## Effect of six days of water withholding on root metabolites of a brassinosteroid-receptor quadruple mutant of Arabidopsis thaliana

The quadruple mutant carries a weak bri1-301 allele and loss-of-function mutations in the related receptors BRL1 and BRL3 and in the co-receptor BAK1, so brassinosteroid perception is strongly impaired. Soil-grown mutant plants were kept watered or had water withheld for six days before their roots were sampled. Polar metabolites were measured by GC-TOF-MS.

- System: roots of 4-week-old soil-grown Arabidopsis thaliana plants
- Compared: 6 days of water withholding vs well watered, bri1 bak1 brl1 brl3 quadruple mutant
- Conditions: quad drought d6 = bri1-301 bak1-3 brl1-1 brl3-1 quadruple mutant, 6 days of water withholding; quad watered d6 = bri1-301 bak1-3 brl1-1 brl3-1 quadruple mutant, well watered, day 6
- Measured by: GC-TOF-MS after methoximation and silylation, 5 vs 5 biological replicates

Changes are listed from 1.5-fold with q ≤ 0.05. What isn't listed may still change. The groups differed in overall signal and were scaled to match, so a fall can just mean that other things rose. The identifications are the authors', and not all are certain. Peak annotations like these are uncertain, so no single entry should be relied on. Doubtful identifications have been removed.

Of 64 compounds compared, 5 were higher and none lower in “quad drought d6” than in “quad watered d6”.

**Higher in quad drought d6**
Proline: 7.2×, 5/5 agree; Fructose: 6.1×, 5/5 agree; Raffinose: 2.2×, 5/5 agree; Glucose: 2.1×, 5/5 agree; Galactose: 1.8×, 5/5 agree.

Five metabolites rise: proline (7.2-fold), fructose (6.1-fold), raffinose, glucose and galactose. These are sugars and an amino acid that act as osmoprotectants.